Small-molecule composition of caecal contents from male C57BL/6J mice on normal chow

Caecal contents hold a dense microbial community together with undigested food, host secretions and products of microbial fermentation. Male C57BL/6J mice were kept on a standard chow diet for eight weeks, and their caecal contents were extracted and analysed by gas chromatography–mass spectrometry after derivatization. This untargeted approach mainly captures small polar compounds such as amino acids, organic acids, sugars and nucleobases. These mice served as the normal-diet reference in a study of how bile acids link high-fat feeding to changes in the gut microbiome.

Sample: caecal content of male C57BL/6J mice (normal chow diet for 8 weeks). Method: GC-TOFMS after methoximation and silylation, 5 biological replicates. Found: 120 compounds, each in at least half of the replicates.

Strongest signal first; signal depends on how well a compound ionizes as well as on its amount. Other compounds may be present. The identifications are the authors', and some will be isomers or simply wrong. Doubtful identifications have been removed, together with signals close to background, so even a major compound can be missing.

  Alanine
  Pyroglutamic acid
  Valine
  Glycine
  Glycerol
  Proline
  Tyrosine
  Ribose
  Leucine
  Aspartic acid
  Succinic acid
  Glutamic acid
  Lactic acid
  Phenylalanine
  Phosphate
  Methionine
  Ornithine
  Serine
  Uracil
  Glucose
  Threonine
  Malic acid
  Lysine
  5-Aminopentanoic acid
  Mannose
  Hypoxanthine
  Tryptophan
  Ethanolamine
  Rhamnose
  2-Aminobutyric acid
  Cholesterol
  Glyceric acid
  Citrulline
  2-Oxoglutaric acid
  Glutamine
  Thymine
  Arabinose
  Creatinine
  myo-Inositol
  Uridine
  Fucose
  Nicotinic acid
  Taurine
  Deoxyinosine
  Pyruvic acid
  Adenine
  N-Acetylglucosamine
  alpha-Tocopherol
  Fumaric acid
  Inosine
  Pantothenic acid
  Histidine
  Cysteine
  cis-4-Hydroxyproline
  Glycolic acid
  GABA
  4-Hydroxyphenylacetic acid
  Asparagine
  Cytosine
  Methionine sulfoxide
  Xylose
  Oxalic acid
  2-Hydroxybutyric acid
  Sarcosine
  Spermidine
  3-Methyl-2-oxobutanoic acid
  Fructose
  beta-Alanine
  2-Oxoadipic acid
  Guanosine
  Mannitol
  Glucuronic acid
  Uric acid
  Cytidine
  Glucosamine
  Homoserine
  Gluconolactone
  Allothreonine
  Hydrocinnamic acid
  Malonic acid
  Guanine
  3-Aminoisobutyric acid
  Citric acid
  Pipecolic acid
  Adenosine
  2-Hydroxy-3-methylbutyric acid
  Glycerol 3-phosphate
  Deoxyadenosine
  Phenylpyruvic acid
  Gluconic acid
  Homocysteine
  Benzoic acid
  Putrescine
  Cadaverine
  Cellobiose
  Indole-3-acetic acid
  Hippuric acid
  Cystine
  Ribitol
  Phosphoethanolamine
  Tartaric acid
  Arabitol
  Maltose
  Azelaic acid
  Lactose
  Xanthosine
  Xylitol
  Sucrose
  gamma-Linolenic acid
  Caproic acid
  Erythritol
  Glutaric acid
  Orotic acid
  Threonic acid
  Citraconic acid
  Dihydrouracil
  Ascorbic acid
  4-Hydroxycinnamic acid
  Cystathionine
  Suberic acid

Free amino acids lead the list, led by alanine, valine, glycine and proline, which fits protein breakdown by host and microbial proteases in the caecum. Fermentation-related products such as succinic acid, lactic acid and 5-aminopentanoic acid (a bacterial product of amino acid fermentation) also appear. Some pyroglutamic acid can form from glutamine and glutamate during sample derivatization, so its high rank and the low glutamine may partly reflect the method.